PE 14:0_16:0

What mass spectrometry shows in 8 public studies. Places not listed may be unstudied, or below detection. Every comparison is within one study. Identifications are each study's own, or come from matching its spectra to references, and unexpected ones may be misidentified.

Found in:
* cultured cells (Escherichia coli) | 1 study
* breast cancer cell lines (Homo sapiens) | 1 study
* cultured cells (Klebsiella pneumoniae) | 1 study
* alveolar macrophages (Mus musculus) | 1 study
* cultured cells (Proteus mirabilis) | 1 study
* cultured cells (Streptomyces ambofaciens) | 1 study

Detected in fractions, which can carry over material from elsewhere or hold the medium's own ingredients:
* flight muscle, mitochondria (Drosophila melanogaster) | 1 study
* cultured cells, membranes (Escherichia coli) | 1 study
* cultured cells, membranes (Fusobacterium nucleatum) | 1 study
* cultured cells, membranes (Fusobacterium varium) | 1 study